## Polar metabolites of Streptococcus pyogenes HKU419 (M1T1) cells in RPMI 1640

HKU419 is a blood-culture isolate of the M1T1 clone of Streptococcus pyogenes, a leading cause of invasive group A streptococcal disease. Cells grown overnight in rich broth were transferred to RPMI 1640 medium, then quenched in cold PBS, washed and extracted in cold methanol–water. The extracts were analysed by hydrophilic interaction LC-MS in negative ion mode against authentic standards.

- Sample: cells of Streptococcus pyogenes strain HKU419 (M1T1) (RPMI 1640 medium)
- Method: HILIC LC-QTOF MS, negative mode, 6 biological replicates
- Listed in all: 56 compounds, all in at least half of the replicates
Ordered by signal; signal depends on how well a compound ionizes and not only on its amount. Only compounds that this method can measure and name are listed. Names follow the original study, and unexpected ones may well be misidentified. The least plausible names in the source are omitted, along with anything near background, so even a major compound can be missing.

Rank	Metabolite
1	Glutamic acid
2	Pyroglutamic acid
3	Aspartic acid
4	Asparagine
5	3-Phosphoglyceric acid
6	UDP-N-acetylglucosamine
7	Adenine
8	Glyceric acid
9	Pantothenic acid
10	Palmitic acid
11	Threonine
12	AMP
13	Phosphoenolpyruvic acid
14	Orotic acid
15	Fructose
16	NADH
17	Histidine
18	Malic acid
19	Uracil
20	Oleic acid
21	UDP-galactose
22	Proline
23	Adenosine
24	Cytidine
25	Myristic acid
26	UMP
27	Methionine
28	dUMP
29	Coenzyme A
30	CMP
31	Leucine
32	ADP
33	Uridine
34	Guanine
35	UDP
36	Phenylalanine
37	Carbamoylaspartic acid
38	GMP
39	Guanosine
40	Serine
41	Glycine
42	Glutathione
43	Ala-Gly
44	Thiamine pyrophosphate
45	2-Oxoglutaric acid
46	Maltose
47	Succinic acid
48	Tyrosine
49	Glucose
50	Galactose
51	dCMP
52	Valine
53	Isoleucine
54	Alanine
55	Ribose 5-phosphate
56	Tryptophan

Glutamate, pyroglutamate and aspartate lead the list. Pyroglutamate can form from glutamate or glutamine during extraction and analysis. The cell-wall precursor UDP-N-acetylglucosamine and the glycolytic intermediate 3-phosphoglycerate are also among the more intense signals.